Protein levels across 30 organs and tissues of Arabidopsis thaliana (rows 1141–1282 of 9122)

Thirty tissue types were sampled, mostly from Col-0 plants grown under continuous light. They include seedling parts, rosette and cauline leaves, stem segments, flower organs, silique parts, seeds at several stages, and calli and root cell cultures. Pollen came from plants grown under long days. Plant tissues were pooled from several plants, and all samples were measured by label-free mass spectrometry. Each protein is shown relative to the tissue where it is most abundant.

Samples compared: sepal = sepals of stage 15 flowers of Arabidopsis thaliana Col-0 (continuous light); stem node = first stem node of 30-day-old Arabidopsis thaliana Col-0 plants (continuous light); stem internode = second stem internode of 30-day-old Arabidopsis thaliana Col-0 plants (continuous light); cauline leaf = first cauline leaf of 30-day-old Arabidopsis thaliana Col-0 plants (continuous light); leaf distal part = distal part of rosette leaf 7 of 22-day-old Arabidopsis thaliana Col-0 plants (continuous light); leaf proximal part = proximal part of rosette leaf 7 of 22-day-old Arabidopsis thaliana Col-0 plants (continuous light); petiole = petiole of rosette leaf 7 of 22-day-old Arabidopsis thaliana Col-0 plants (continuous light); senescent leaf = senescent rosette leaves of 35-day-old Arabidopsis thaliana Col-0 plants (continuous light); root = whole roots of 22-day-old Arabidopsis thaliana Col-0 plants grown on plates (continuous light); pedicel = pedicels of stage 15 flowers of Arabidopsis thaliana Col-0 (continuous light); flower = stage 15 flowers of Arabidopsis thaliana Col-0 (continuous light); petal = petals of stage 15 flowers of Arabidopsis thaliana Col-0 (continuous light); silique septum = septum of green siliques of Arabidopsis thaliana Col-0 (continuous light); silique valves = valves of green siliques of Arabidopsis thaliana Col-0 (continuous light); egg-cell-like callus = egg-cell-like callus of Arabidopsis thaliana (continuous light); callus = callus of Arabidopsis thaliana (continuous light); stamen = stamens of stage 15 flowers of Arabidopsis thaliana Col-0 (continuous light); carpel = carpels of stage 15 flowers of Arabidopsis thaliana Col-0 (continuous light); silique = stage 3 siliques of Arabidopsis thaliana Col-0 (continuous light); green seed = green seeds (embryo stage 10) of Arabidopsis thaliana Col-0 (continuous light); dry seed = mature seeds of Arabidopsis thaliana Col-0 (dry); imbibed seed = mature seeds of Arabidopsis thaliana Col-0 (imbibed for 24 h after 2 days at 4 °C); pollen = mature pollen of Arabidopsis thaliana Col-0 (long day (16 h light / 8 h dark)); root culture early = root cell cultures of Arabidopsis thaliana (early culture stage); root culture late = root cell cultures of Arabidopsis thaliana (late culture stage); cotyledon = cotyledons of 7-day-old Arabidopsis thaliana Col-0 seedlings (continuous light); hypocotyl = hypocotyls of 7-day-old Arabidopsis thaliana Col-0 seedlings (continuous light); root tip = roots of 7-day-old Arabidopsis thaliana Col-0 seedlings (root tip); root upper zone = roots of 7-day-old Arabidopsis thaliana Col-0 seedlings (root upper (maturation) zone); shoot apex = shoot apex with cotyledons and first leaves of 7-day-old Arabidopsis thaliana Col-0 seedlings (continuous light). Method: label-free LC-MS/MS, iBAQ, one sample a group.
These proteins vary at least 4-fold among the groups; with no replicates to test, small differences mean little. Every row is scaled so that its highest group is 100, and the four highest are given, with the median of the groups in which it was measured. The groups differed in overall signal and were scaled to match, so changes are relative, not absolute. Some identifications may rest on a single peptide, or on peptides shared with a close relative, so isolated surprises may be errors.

gene_name,accession,name,levels
OPR1,Q8LAH7,12-oxophytodienoate reductase 1,"root upper zone (100), root tip (94), root (76), hypocotyl (50), median of 30 (13)"
At1g62020,Q94A40,Coatomer subunit alpha-1,"pollen (100), stamen (40), root culture early (32), stem node (31), median of 30 (21)"
AT3G47800,AT3G47800,,"egg-cell-like callus (100), callus (93), senescent leaf (59), silique septum (44), median of 30 (12)"
CEP1,Q9FGR9,KDEL-tailed cysteine endopeptidase CEP1,"green seed (100), silique septum (17), silique valves (14), stamen (10), median of 30 (<1)"
RABC1,O23657,Ras-related protein RABC1,"pollen (100), dry seed (87), imbibed seed (68), stamen (37), median of 30 (25)"
CHI-B,P19171,Basic endochitinase B,"egg-cell-like callus (100), senescent leaf (89), callus (86), root culture late (40), median of 30 (1)"
AT5G37360,AT5G37360,,"leaf proximal part (100), cotyledon (53), cauline leaf (52), leaf distal part (46), median of 28 (2)"
At4g25780,AT4G25780,SCP domain-containing protein,"pollen (100), stamen (21), flower (4), imbibed seed (3), median of 17 (<1)"
At5g19860,AT5G19860,Uncharacterized protein,"dry seed (100), imbibed seed (74), senescent leaf (47), root upper zone (14), median of 30 (8)"
RPL13D,Q9FF90,Large ribosomal subunit protein eL13x,"pollen (100), root culture early (43), pedicel (28), root upper zone (27), median of 30 (17)"
ENH1,AT5G17170,,"cotyledon (100), cauline leaf (86), leaf proximal part (72), shoot apex (51), median of 29 (14)"
CGR2,Q9M2Y6,Probable pectin methylesterase CGR2,"pollen (100), leaf distal part (39), stamen (39), petiole (36), median of 30 (19)"
At2g30620,P26569,Histone H1.2,"imbibed seed (100), dry seed (97), silique septum (82), petal (65), median of 30 (33)"
NOP56,AT1G56110,,"root culture early (100), callus (79), root culture late (75), egg-cell-like callus (57), median of 30 (15)"
MRSA2,Q9LY15,Peptide methionine sulfoxide reductase A2,"stem node (100), stem internode (77), silique septum (65), dry seed (63), median of 30 (19)"
TIC62,Q8H0U5,"Protein TIC 62, chloroplastic","cotyledon (100), leaf proximal part (74), leaf distal part (64), cauline leaf (60), median of 30 (5)"
CDI,Q9XIP8,Protein CDI,"pollen (100), stamen (19), petal (18), pedicel (15), median of 30 (7)"
At4g31340,AT4G31340,Uncharacterized protein At4g31340,"pollen (100), green seed (47), root tip (44), stamen (38), median of 30 (23)"
APX3,Q42564,L-ascorbate peroxidase 3,"pollen (100), leaf distal part (55), stamen (53), cotyledon (50), median of 30 (34)"
At1g52360,Q9C827,Coatomer subunit beta'-2,"pollen (100), stamen (35), stem internode (30), stem node (30), median of 30 (20)"
CYP73A5,P92994,Trans-cinnamate 4-monooxygenase,"stem node (100), stem internode (90), root culture late (65), root tip (50), median of 30 (19)"
CRD1,Q9M591,"Magnesium-protoporphyrin IX monomethyl ester [oxidative] cyclase, chloroplastic","cotyledon (100), shoot apex (73), leaf distal part (66), leaf proximal part (47), median of 30 (4)"
At5g24490,AT5G24490,30S ribosomal protein,"cauline leaf (100), cotyledon (95), shoot apex (72), leaf proximal part (67), median of 30 (14)"
At1g67280,Q8W593,"Probable lactoylglutathione lyase, chloroplastic","cotyledon (100), cauline leaf (77), leaf proximal part (67), leaf distal part (61), median of 30 (16)"
At5g27980,Q8GWT7,Late embryogenesis abundant protein 47,"pollen (100), stamen (18), flower (4), petal (3), median of 19 (<1)"
SDH5,Q9SX77,"Succinate dehydrogenase subunit 5, mitochondrial","pollen (100), imbibed seed (46), dry seed (45), stamen (40), median of 30 (23)"
SUS3,Q9M111,Sucrose synthase 3,"imbibed seed (100), dry seed (82), callus (16), green seed (6), median of 30 (<1)"
STP4,Q39228,Sugar transport protein 4,"pollen (100), stamen (14), flower (3), silique valves (3), median of 30 (<1)"
RPL19C,P49693,Large ribosomal subunit protein eL19y,"root culture early (100), root culture late (72), green seed (48), root upper zone (47), median of 30 (26)"
PDX2,Q8LAD0,Probable pyridoxal 5'-phosphate synthase subunit PDX2,"cotyledon (100), shoot apex (52), leaf distal part (19), hypocotyl (15), median of 30 (4)"
At1g67350,AT1G67350,At1g67350,"pollen (100), stamen (17), dry seed (15), sepal (12), median of 30 (7)"
UXS1,Q8VZC0,UDP-glucuronic acid decarboxylase 1,"pollen (100), stamen (24), green seed (15), root culture early (13), median of 30 (7)"
At1g09740,AT1G09740,(thale cress) hypothetical protein,"root upper zone (100), root (66), senescent leaf (44), hypocotyl (39), median of 28 (6)"
At5g13450,Q96251,"ATP synthase subunit O, mitochondrial","pollen (100), silique septum (78), stamen (70), dry seed (65), median of 30 (48)"
SBP2,Q93WN0,Selenium-binding protein 2,"silique septum (100), hypocotyl (98), stem node (88), cauline leaf (84), median of 30 (16)"
At1g22480,AT1G22480,(thale cress) hypothetical protein,"silique septum (100), stem internode (96), stem node (76), silique valves (60), median of 11 (2)"
CYN,O22683,Cyanate hydratase,"dry seed (100), imbibed seed (61), sepal (36), cauline leaf (35), median of 30 (14)"
PPL1,P82538,"PsbP-like protein 1, chloroplastic","cauline leaf (100), cotyledon (100), leaf proximal part (98), silique valves (97), median of 30 (14)"
TIC110,Q8LPR9,"Protein TIC110, chloroplastic","cotyledon (100), shoot apex (74), leaf proximal part (73), leaf distal part (64), median of 30 (17)"
HSP23.6,Q96331,"23.6 kDa heat shock protein, mitochondrial","dry seed (100), imbibed seed (50), root culture early (9), root culture late (2), median of 22 (<1)"
At3g23600,AT3G23600,Dienelactone hydrolase domain-containing protein,"senescent leaf (100), silique valves (73), sepal (66), cauline leaf (59), median of 30 (37)"
At2g21620,AT2G21620,(thale cress) hypothetical protein,"silique valves (100), senescent leaf (74), stem node (53), stem internode (52), median of 30 (30)"
RPL32B,Q9FHG2,Large ribosomal subunit protein eL32y,"pollen (100), root upper zone (62), silique (50), shoot apex (50), median of 30 (29)"
MUR1,P93031,"GDP-mannose 4,6 dehydratase 2","pollen (100), root tip (49), root (42), stamen (41), median of 30 (20)"
ACX4,Q96329,"Acyl-coenzyme A oxidase 4, peroxisomal","pollen (100), silique septum (82), silique valves (61), green seed (50), median of 30 (23)"
At1g33490,AT1G33490,E3 ubiquitin-protein ligase,"imbibed seed (100), dry seed (31), silique septum (23), senescent leaf (21), median of 30 (8)"
At4g21580,AT4G21580,Enoyl reductase (ER) domain-containing protein,"imbibed seed (100), dry seed (100), senescent leaf (73), silique septum (71), median of 30 (19)"
FLA2,Q9SU13,Fasciclin-like arabinogalactan protein 2,"stem node (100), stem internode (92), silique valves (75), leaf distal part (60), median of 30 (29)"
At3g51000,AT3G51000,soluble epoxide hydrolase,"green seed (100), silique valves (30), silique septum (24), stem node (23), median of 30 (9)"
TRX5,Q39241,Thioredoxin H5,"pollen (100), stem node (69), callus (58), root (49), median of 30 (18)"
At1g74010,AT1G74010,strictosidine synthase,"pollen (100), egg-cell-like callus (60), callus (22), stamen (22), median of 30 (2)"
GLYR1,Q9LSV0,Glyoxylate/succinic semialdehyde reductase 1,"cotyledon (100), cauline leaf (88), leaf proximal part (87), leaf distal part (81), median of 30 (29)"
PUMP1,O81845,Mitochondrial uncoupling protein 1,"pollen (100), root culture early (93), root culture late (92), silique septum (71), median of 30 (30)"
APG,Q9LU14,GDSL esterase/lipase APG,"petal (100), silique septum (95), sepal (83), leaf proximal part (78), median of 30 (28)"
SDRA,Q9S9W2,Short-chain dehydrogenase/reductase SDRA,"pollen (100), stamen (63), green seed (55), silique valves (51), median of 30 (27)"
At5g10730,AT5G10730,NAD(P)-binding domain-containing protein,"pollen (100), dry seed (42), imbibed seed (42), stamen (32), median of 30 (11)"
At1g19500,AT1G19500,Uncharacterized protein,"pollen (100), stamen (24), flower (7), petal (3), median of 15 (<1)"
BSD2,Q9SN73,"Protein BUNDLE SHEATH DEFECTIVE 2, chloroplastic","leaf distal part (100), cotyledon (78), leaf proximal part (77), shoot apex (53), median of 29 (10)"
At3g62820,AT3G62820,Pectinesterase inhibitor domain-containing protein,"silique valves (100), silique septum (96), sepal (38), senescent leaf (16), median of 29 (7)"
ILL4,O04373,IAA-amino acid hydrolase ILR1-like 4,"senescent leaf (100), silique valves (41), silique septum (41), sepal (39), median of 30 (14)"
IPS1,P42801,Inositol-3-phosphate synthase isozyme 1,"imbibed seed (100), pedicel (90), dry seed (83), green seed (62), median of 30 (15)"
RHM3,Q9LH76,"Trifunctional UDP-glucose 4,6-dehydratase/UDP-4-keto-6-deoxy-D-glucose 3,5-epimerase/UDP-4-keto-L-rhamnose-reductase RHM3","pollen (100), stamen (17), root tip (8), root culture early (8), median of 30 (3)"
PER2,AT1G05250,,"root upper zone (100), root tip (71), root (58), hypocotyl (46), median of 30 (4)"
AT5G04750,AT5G04750,,"dry seed (100), silique septum (44), stem node (30), pollen (28), median of 30 (6)"
PKP1,Q9LIK0,"Plastidial pyruvate kinase 1, chloroplastic","green seed (100), root culture late (51), cotyledon (42), egg-cell-like callus (39), median of 30 (26)"
RICE1,Q9SF21,Protein RISC-INTERACTING CLEARING 3'-5' EXORIBONUCLEASE 1,"pollen (100), root (56), root upper zone (41), senescent leaf (33), median of 30 (17)"
PER15,Q9SI16,Peroxidase 15,"egg-cell-like callus (100), root (20), root culture late (18), callus (5), median of 28 (<1)"
PRXIIC,Q9SRZ4,Peroxiredoxin-2C,"petal (100), stamen (48), silique septum (41), flower (34), median of 27 (2)"
At1g53070,Q9LNN2,Lectin-like protein At1g53070,"stem internode (100), stem node (94), dry seed (58), callus (51), median of 30 (15)"
RPS2B,Q93VB8,Small ribosomal subunit protein uS5y/uS5u/uS5v,"pollen (100), cotyledon (78), root culture early (72), root tip (71), median of 30 (43)"
4CL1,Q42524,4-coumarate--CoA ligase 1,"stem internode (100), stem node (80), root culture late (48), silique septum (22), median of 30 (8)"
PDIL1-4,Q9FF55,Protein disulfide isomerase-like 1-4,"pollen (100), dry seed (92), green seed (90), imbibed seed (76), median of 30 (36)"
EMB2360,P42770,"Glutathione reductase, chloroplastic","cotyledon (100), leaf proximal part (68), leaf distal part (66), cauline leaf (63), median of 30 (26)"
CSE,Q9C942,Caffeoylshikimate esterase,"stem node (100), stem internode (96), silique septum (58), silique valves (52), median of 30 (17)"
At3g13930,Q8RWN9,"Dihydrolipoyllysine-residue acetyltransferase component 2 of pyruvate dehydrogenase complex, mitochondrial","pollen (100), senescent leaf (56), stamen (55), root upper zone (53), median of 30 (37)"
rps7-A,P61841,Small ribosomal subunit protein uS7cz/uS7cy,"cotyledon (100), shoot apex (72), leaf distal part (61), pedicel (55), median of 29 (8)"
At3g10455,AT3G10455,Plant self-incompatibility protein S1 family protein,"pollen (100), stamen (20), flower (2), petal (2), median of 17 (<1)"
APK3,Q9SRW7,Adenylyl-sulfate kinase 3,"pollen (100), stamen (13), flower (2), dry seed (2), median of 30 (<1)"
ASN2,Q9LV77,Asparagine synthetase [glutamine-hydrolyzing] 2,"hypocotyl (100), cotyledon (100), shoot apex (59), petiole (48), median of 30 (8)"
GASA1,P46689,Gibberellin-regulated protein 1,"callus (100), egg-cell-like callus (51), sepal (45), cauline leaf (40), median of 29 (12)"
BXL3,Q9LXD6,Beta-D-xylosidase 3,"silique septum (100), carpel (51), silique (43), flower (30), median of 30 (<1)"
CATHB3,Q94K85,Cathepsin B-like protease 3,"senescent leaf (100), silique valves (69), silique septum (64), sepal (46), median of 30 (15)"
GAMMACA3,Q94AU7,"Gamma carbonic anhydrase 3, mitochondrial","pollen (100), stamen (50), root (46), root upper zone (46), median of 30 (28)"
RPS16-1,O65686,Small ribosomal subunit protein bS16cy,"shoot apex (100), cotyledon (93), pedicel (85), leaf distal part (76), median of 29 (15)"
CYCLASE1,Q93V74,Cyclase-like protein 1,"silique valves (100), senescent leaf (76), silique septum (69), dry seed (56), median of 30 (16)"
At5g11770,Q42577,"NADH dehydrogenase [ubiquinone] iron-sulfur protein 7, mitochondrial","pollen (100), stamen (40), root upper zone (31), petal (29), median of 30 (22)"
At1g73230,Q9CAT7,Nascent polypeptide-associated complex subunit beta,"root culture early (100), green seed (88), shoot apex (79), root tip (68), median of 30 (39)"
PHS2,Q9SD76,"Alpha-glucan phosphorylase 2, cytosolic","cotyledon (100), leaf proximal part (72), cauline leaf (72), leaf distal part (71), median of 30 (19)"
RPS7B,Q9M885,Small ribosomal subunit protein eS7y,"pollen (100), leaf distal part (47), imbibed seed (47), shoot apex (47), median of 30 (28)"
NOP5-2,Q9MAB3,Probable nucleolar protein 5-2,"root culture early (100), root culture late (72), callus (70), egg-cell-like callus (64), median of 30 (13)"
TIC55,Q9SK50,"Protein TIC 55, chloroplastic","silique valves (100), cauline leaf (82), senescent leaf (80), cotyledon (63), median of 30 (14)"
FBA6,Q9SJQ9,"Fructose-bisphosphate aldolase 6, cytosolic","root culture early (100), imbibed seed (92), dry seed (92), cotyledon (71), median of 30 (39)"
PSB27-1,Q9LR64,"Photosystem II repair protein PSB27-H1, chloroplastic","cauline leaf (100), cotyledon (90), leaf distal part (86), leaf proximal part (81), median of 30 (13)"
At1g70730,Q9SGC1,"Probable phosphoglucomutase, cytoplasmic 2","pollen (100), cotyledon (68), imbibed seed (46), cauline leaf (40), median of 30 (26)"
CHX19,Q9LUN4,Cation/H(+) antiporter 19,"pollen (100), stamen (14), flower (3), petal (2), median of 28 (<1)"
At4g16380,AT4G16380,Heavy metal transport/detoxification superfamily protein,"silique septum (100), senescent leaf (42), stem internode (30), silique valves (26), median of 30 (8)"
VHA-C,Q9SDS7,V-type proton ATPase subunit C,"pollen (100), petiole (72), senescent leaf (72), cotyledon (63), median of 30 (39)"
PAP1,O81439,"Probable plastid-lipid-associated protein 1, chloroplastic","senescent leaf (100), silique valves (96), dry seed (64), imbibed seed (61), median of 30 (15)"
At1g58270,AT1G58270,Expressed protein,"callus (100), root (82), root upper zone (79), root tip (53), median of 30 (2)"
At1g12010,O65378,1-aminocyclopropane-1-carboxylate oxidase 3,"green seed (100), stamen (81), petal (80), senescent leaf (54), median of 30 (15)"
GSH1,P46309,"Glutamate--cysteine ligase, chloroplastic","silique septum (100), petiole (79), cotyledon (77), senescent leaf (69), median of 30 (37)"
OBAP2B,Q1PE68,Oil body-associated protein 2B,"pollen (100), dry seed (37), imbibed seed (24), stamen (19), median of 24 (<1)"
At4g28440,O49453,Uncharacterized protein At4g28440,"pollen (100), egg-cell-like callus (59), root culture early (48), callus (48), median of 30 (27)"
At1g66430,Q9C524,"Probable fructokinase-6, chloroplastic","dry seed (100), green seed (78), imbibed seed (78), petiole (58), median of 30 (25)"
RAD52-2,Q9FIJ4,"DNA repair RAD52-like protein 2, chloroplastic","imbibed seed (100), dry seed (71), green seed (66), silique septum (60), median of 30 (18)"
AT3G52500,AT3G52500,,"silique septum (100), silique valves (74), senescent leaf (62), petal (58), median of 30 (21)"
At5g45880,AT5G45880,At5g45880,"pollen (100), stamen (31), flower (7), petal (5), median of 16 (<1)"
SOT17,Q9FZ80,Cytosolic sulfotransferase 17,"silique septum (100), hypocotyl (30), petiole (25), stem node (25), median of 30 (2)"
MBD10,Q9XI36,Methyl-CpG-binding domain-containing protein 10,"dry seed (100), imbibed seed (65), callus (32), egg-cell-like callus (30), median of 30 (15)"
PAF1,P34066,Proteasome subunit alpha type-1-A,"imbibed seed (100), cauline leaf (74), pollen (70), dry seed (69), median of 30 (42)"
At3g61200,AT3G61200,Thioesterase domain-containing protein,"pollen (100), stamen (33), sepal (26), leaf distal part (10), median of 30 (3)"
At5g04830,AT5G04830,(thale cress) hypothetical protein,"pollen (100), sepal (26), stamen (26), senescent leaf (22), median of 30 (11)"
At5g06060,Q9LHT0,Tropinone reductase homolog At5g06060,"imbibed seed (100), dry seed (90), pollen (58), cotyledon (58), median of 30 (27)"
SCRL18,P82637,Putative defensin-like protein 240,"pollen (100), stamen (7), flower (1), petal (<1), median of 10 (<1)"
AT3G53990,AT3G53990,,"dry seed (100), imbibed seed (86), stem internode (66), root tip (65), median of 30 (39)"
RBP45B,Q9SAB3,Polyadenylate-binding protein RBP45B,"imbibed seed (100), dry seed (63), shoot apex (56), leaf proximal part (51), median of 30 (29)"
LYSA2,Q94A94,"Diaminopimelate decarboxylase 2, chloroplastic","cotyledon (100), root culture late (93), root culture early (73), shoot apex (70), median of 30 (31)"
DIT1,Q9LXV3,"Dicarboxylate transporter 1, chloroplastic","leaf proximal part (100), cotyledon (67), leaf distal part (47), cauline leaf (32), median of 30 (6)"
CAM6,Q03509,Calmodulin-6,"pollen (100), dry seed (84), leaf distal part (60), root (53), median of 30 (29)"
At2g27330,AT2G27330,At2g27330,"stem internode (100), hypocotyl (65), root tip (44), root culture early (34), median of 27 (<1)"
SUC1,Q39232,Sucrose transport protein SUC1,"pollen (100), stamen (24), root (6), cotyledon (6), median of 30 (2)"
PAB3,O64380,Polyadenylate-binding protein 3,"pollen (100), stamen (19), flower (4), petal (3), median of 30 (<1)"
At1g32710,Q9LPJ2,Putative cytochrome c oxidase subunit 6b-like,"dry seed (100), imbibed seed (35), green seed (2), silique septum (<1), median of 12 (<1)"
At1g51410,AT1G51410,NAD-dependent epimerase/dehydratase domain-containing protein,"pollen (100), stamen (25), flower (6), petal (5), median of 30 (2)"
FUM2,Q9FI53,Fumarate hydratase 2,"pollen (100), cauline leaf (51), stamen (50), petal (33), median of 30 (22)"
HSP70-17,F4JMJ1,Heat shock 70 kDa protein 17,"pollen (100), green seed (43), imbibed seed (32), stamen (30), median of 30 (16)"
TMN12,F4JRE0,Transmembrane 9 superfamily member 12,"pollen (100), green seed (63), silique valves (38), stamen (38), median of 30 (24)"
AKR4C9,Q0PGJ6,"NADPH-dependent aldo-keto reductase, chloroplastic","pollen (100), silique valves (89), sepal (77), silique septum (54), median of 30 (2)"
SEC61G2,AT5G50460,,"imbibed seed (100), green seed (61), root tip (50), shoot apex (30), median of 30 (10)"
MEE23,O64743,Monolignol oxidoreductase AtBBE-like 15,"imbibed seed (100), dry seed (98), silique septum (84), green seed (51), median of 30 (3)"
AT3G23570,AT3G23570,,"dry seed (100), imbibed seed (85), senescent leaf (41), silique valves (29), median of 30 (12)"
At1g04040,AT1G04040,At1g04040/F21M11_2,"cotyledon (100), silique valves (87), root upper zone (83), leaf proximal part (77), median of 30 (16)"
BGLU21,Q9C525,Beta-glucosidase 21,"callus (100), root upper zone (92), root tip (84), root (75), median of 30 (<1)"
At3g05500,Q9MA63,REF/SRPP-like protein At3g05500,"pollen (100), stamen (27), green seed (13), imbibed seed (11), median of 30 (2)"
AT1G16850,AT1G16850,,"dry seed (100), imbibed seed (49), green seed (2), pollen (<1), median of 23 (<1)"
RPL27,Q9FLN4,Large ribosomal subunit protein bL27c,"cotyledon (100), shoot apex (93), leaf distal part (82), leaf proximal part (67), median of 30 (14)"
At1g51250,AT1G51250,Uncharacterized protein,"pollen (100), imbibed seed (16), stamen (15), dry seed (14), median of 22 (<1)"
LCR11,P82726,Putative defensin-like protein 152,"pollen (100), stamen (16), flower (4), petal (2), median of 10 (<1)"
At3g20370,AT3G20370,TRAF-like family protein,"root upper zone (100), callus (78), root (77), cotyledon (71), median of 30 (<1)"
FD3,Q9ZQG8,"Ferredoxin-3, chloroplastic","green seed (100), root culture late (97), root culture early (73), stamen (62), median of 30 (27)"
At1g09640,O04487,Probable elongation factor 1-gamma 1,"pollen (100), imbibed seed (97), dry seed (73), green seed (63), median of 30 (44)"
ATX1,Q94BT9,Copper transport protein ATX1,"pollen (100), imbibed seed (74), root upper zone (68), leaf proximal part (67), median of 30 (41)"